DG 16:1_16:1

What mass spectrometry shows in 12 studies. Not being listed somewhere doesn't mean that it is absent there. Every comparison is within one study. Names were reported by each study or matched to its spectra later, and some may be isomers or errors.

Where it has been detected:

embryo (Anopheles gambiae) [1 study]
cultured cells (Candida glabrata) [1 study]
whole adult (Drosophila melanogaster) [1 study]
Huh7 cells (Homo sapiens) [1 study]
HEK293T cells (Homo sapiens) [1 study]
EO771 cells (Mus musculus) [1 study]
cultured cells (Mycobacterium smegmatis) [1 study]
cultured cells (Mycolicibacterium smegmatis) [1 study]
cultured cells (Saccharomyces cerevisiae) [1 study]
intestinal contents (Salmo salar) [1 study]
blubber (Tursiops truncatus) [1 study]

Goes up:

ASN2 deletion vs wild type, both 3 h in DMEM, in Candida glabrata cells incubated in DMEM: 2.2x (n=6)
palmitoleic acid (5 µM, 2 days) vs DMSO, in mouse EO771 breast cancer cells: 20x (n=3)
day 7 thrombopoietin culture vs freshly isolated day 0, in megakaryocytes from bone marrow of C57BL/6J mice: 4x (n=3)

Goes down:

36-38 h vs 4-6 h after laying, dsGFP control embryos, in embryos laid by blood-fed Anopheles gambiae females: 2.5x (n=3)